Cer 39:1;O2

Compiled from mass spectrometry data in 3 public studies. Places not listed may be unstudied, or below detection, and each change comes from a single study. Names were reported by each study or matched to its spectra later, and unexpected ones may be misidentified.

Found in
- whole organism (Caenorhabditis elegans) [1 study]
- breast milk (Homo sapiens) [1 study]
- esophageal squamous cell carcinoma cells (Homo sapiens) [1 study]